== Metabolites in Clematis pistils after pollination (negative ion mode) ==

Pistils of Clematis were collected at a series of times after pollination, frozen, and extracted with methanol–water for untargeted LC-MS. The study examines crosses between Clematis species that succeed in one direction but not the other, where pollen tube growth in the pistil is inhibited. This profile pools pistils from all sampled times to show which compounds the tissue holds overall.

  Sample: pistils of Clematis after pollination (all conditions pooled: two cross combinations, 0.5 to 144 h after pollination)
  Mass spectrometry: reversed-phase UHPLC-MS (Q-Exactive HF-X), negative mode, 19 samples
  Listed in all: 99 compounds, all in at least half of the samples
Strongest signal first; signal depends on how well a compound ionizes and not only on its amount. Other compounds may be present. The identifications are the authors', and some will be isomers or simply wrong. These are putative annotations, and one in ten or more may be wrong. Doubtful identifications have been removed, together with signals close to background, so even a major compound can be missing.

rank,compound
1,Isocitric acid
2,Citric acid
3,"9,12,13-TriHOME"
4,alpha-Dimorphecolic acid
5,Malic acid
6,13-HOTrE
7,9-HOTrE
8,LPI 18:2
9,Linoleic acid
10,Astragalin
11,16-Hydroxyhexadecanoic acid
12,9-OxoOTrE
13,Mannose
14,Citramalic acid
15,cis-Aconitic acid
16,Guanosine
17,Gluconic acid
18,Isovitexin
19,Dihydrophaseic acid
20,Uridine
21,Ala-Gly
22,LPC 16:0
23,Asparagine
24,Pantothenic acid
25,LPE 16:0
26,Ribonic acid
27,Hyperoside
28,4-Hydroxybenzoic acid
29,Glutamic acid
30,Ferulic acid
31,LPE 18:2
32,Fumaric acid
33,Kaempferol
34,Aspartic acid
35,DGMG 18:3
36,2-Isopropylmalic acid
37,Caffeic acid
38,Chrysoeriol
39,Glu-Leu
40,UMP
41,PA 18:2_18:3
42,Caffeic acid hexoside
43,LPC 18:2
44,Azelaic acid
45,Phenylalanine
46,Abscisic acid
47,DGDG 18:3_18:3
48,Threonic acid
49,Shikimic acid
50,Isorhamnetin 3-galactoside
51,Traumatic acid
52,Phe-Ile
53,Val-Leu
54,Glu-Phe
55,MGMG 18:3
56,Glutathione disulfide
57,Ser-Leu
58,Sedoheptulose
59,Leu-Leu
60,Apigenin
61,Glycerophosphoinositol
62,LPE 18:3
63,"10,16-Dihydroxyhexadecanoic acid"
64,Ile-Pro
65,Ser-Phe
66,Ala-Leu
67,Ile-Asp
68,Glucuronic acid
69,Leu-Ile
70,Thr-Ile
71,GMP
72,Succinic acid
73,Maltose
74,Naringenin
75,Phe-Val
76,4-Hydroxybenzoic acid glucoside
77,Thymidine
78,Malonic acid
79,Serine
80,Val-Phe
81,Ile-Val
82,1-O-Feruloylglucose
83,Salicylic acid beta-D-glucoside
84,Riboflavin
85,Gly-Phe
86,Leu-Ser
87,Lignoceric acid
88,Leu-Phe
89,3-Dehydroquinic acid
90,Galactinol
91,Syringic acid
92,Glu-Val
93,Glu-Asn
94,3-Dehydroshikimic acid
95,Allantoic acid
96,1-Aminocyclopropanecarboxylic acid
97,Leu-Glu
98,Glycerol 3-phosphate
99,Epicatechin

Tricarboxylic acid cycle intermediates, led by isocitric and citric acid, rank at the top alongside oxidized linoleic and linolenic acid derivatives such as 9,12,13-TriHOME and the HOTrEs, with malic acid close behind. Kaempferol and quercetin glycosides (astragalin, hyperoside) and several phenolic acids are also prominent. Pollinated pistils carry some pollen and pollen-tube material along with maternal tissue.